# Metabolites in human U-87 MG glioblastoma cells (reversed-phase LC-MS/MS, positive mode)

Cell pellets of the human glioblastoma line U-87 MG, grown adherently in DMEM with 10% fetal calf serum, were extracted with methanol/ethanol/water. The extract was profiled by reversed-phase LC-MS/MS in positive ion mode, which captures amino acids, nucleosides and some lipids. The study groups this line with mesenchymal glioblastoma models.

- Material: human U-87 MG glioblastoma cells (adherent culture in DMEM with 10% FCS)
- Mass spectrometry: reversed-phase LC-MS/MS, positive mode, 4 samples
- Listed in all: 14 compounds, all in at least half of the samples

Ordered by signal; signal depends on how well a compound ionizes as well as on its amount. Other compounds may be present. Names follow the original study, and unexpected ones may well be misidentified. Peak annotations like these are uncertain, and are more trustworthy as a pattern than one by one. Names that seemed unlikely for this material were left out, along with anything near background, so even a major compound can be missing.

name,seen_in
Leucine,4/4
Phenylalanine,4/4
Adenosine,4/4
Stearic acid,4/4
Tyrosine,4/4
5'-Methylthioadenosine,4/4
Pantothenic acid,4/4
Glutathione,4/4
Creatine,4/4
3-Phosphoglyceric acid,4/4
GMP,4/4
ADP,3/4
"Adenosine 2',3'-cyclic phosphate",3/4
UDP,3/4

The essential amino acids leucine and phenylalanine dominate, along with tyrosine and adenosine. 5'-Methylthioadenosine, a by-product of polyamine synthesis, is detected.